Cer 42:0;O2

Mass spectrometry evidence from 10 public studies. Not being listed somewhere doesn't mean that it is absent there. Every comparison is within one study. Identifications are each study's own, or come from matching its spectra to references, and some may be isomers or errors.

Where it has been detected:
blood serum (Homo sapiens)	1 study
heart left ventricle (Homo sapiens)	1 study
breast milk (Homo sapiens)	1 study
blood plasma (Homo sapiens)	1 study
esophageal squamous cell carcinoma cells (Homo sapiens)	1 study
gastrocnemius muscle (Mus musculus)	1 study
blood serum (Mus musculus)	1 study
colon contents (Mus musculus)	1 study
colon contents (Mus musculus with Toxoplasma gondii)	1 study
brown adipose tissue (Mus musculus)	1 study
cultured cells (Saccharomyces cerevisiae)	1 study

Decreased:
acute Toxoplasma gondii ME49 infection (day 10) vs PBS-gavaged uninfected — colonic contents of female C57BL/6J mice — 5.8x (n=6)